## Polar metabolites in fission yeast (Schizosaccharomyces pombe) after one hour of nitrogen starvation versus growing cells, HILIC LC-MS positive mode

Wild-type haploid Schizosaccharomyces pombe (strain 972 h-) was grown to mid-log phase in EMM2 minimal medium, then shifted to the same medium lacking ammonium chloride, its sole nitrogen source. Cells sampled 60 minutes after the shift are compared with cells taken just before it. Over longer periods, nitrogen-starved fission yeast divide twice, arrest in G1 and enter quiescence (G0), but one hour is before any obvious change in cell shape. Metabolites were quenched in cold methanol, extracted and measured as semi-quantitative peak areas by hydrophilic-interaction chromatography with Orbitrap mass spectrometry.

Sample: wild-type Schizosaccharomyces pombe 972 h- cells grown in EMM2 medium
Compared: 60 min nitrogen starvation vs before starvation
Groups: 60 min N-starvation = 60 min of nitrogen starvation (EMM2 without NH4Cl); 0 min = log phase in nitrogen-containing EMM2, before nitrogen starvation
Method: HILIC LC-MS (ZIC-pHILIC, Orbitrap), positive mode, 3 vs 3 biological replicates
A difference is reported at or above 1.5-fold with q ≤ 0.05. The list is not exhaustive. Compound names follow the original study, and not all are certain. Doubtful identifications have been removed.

Of 37 compounds compared, 11 were higher and 13 lower in “60 min N-starvation” than in “0 min”.

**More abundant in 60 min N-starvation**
S-(Hercyn-2-yl)cysteine S-oxide: 83x, 3/3 agree; Cytidine: 10x, 3/3 agree; 4-Guanidinobutanoic acid: 8x, 3/3 agree; Ergothioneine: 6x, 3/3 agree; N-Acetylarginine: 4.4x, 3/3 agree; Adenine: 3.1x, 3/3 agree; Methionine: 2.9x, 3/3 agree; Trimethyllysine: 2.3x, 3/3 agree; Biotin: 2.3x, 3/3 agree; Pantothenic acid: 2x, 3/3 agree; Dimethyllysine: 2x, 3/3 agree.

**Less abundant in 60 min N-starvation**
Citrulline: 18x, 3/3 agree; Glutamine: 14x, 3/3 agree; Histidine: 12x, 3/3 agree; Aspartic acid: 10x, 2/2 agree; Ophthalmic acid: 7.9x, 3/3 agree; Glycerophosphocholine: 7.6x, 3/3 agree; Glutamic acid: 6.1x, 3/3 agree; S-Adenosylhomocysteine: 3.7x, 3/3 agree; Arginine: 3.4x, 3/3 agree; Phenylalanine: 2.6x, 3/3 agree; Tyrosine: 2.6x, 3/3 agree; Tryptophan: 1.9x, 3/3 agree; Adenosine: 1.5x, 3/3 agree.

Free amino acids and related nitrogen-rich compounds fall steeply after nitrogen removal, with citrulline, glutamine, histidine, aspartate and glutamate all several-fold lower, in line with cells drawing down their nitrogen reserves. By contrast, the ergothioneine pathway rises: its precursor hercynylcysteine sulfoxide climbs most of all and ergothioneine itself increases about sixfold. Values are relative peak areas, so they compare one compound across conditions rather than different compounds with each other.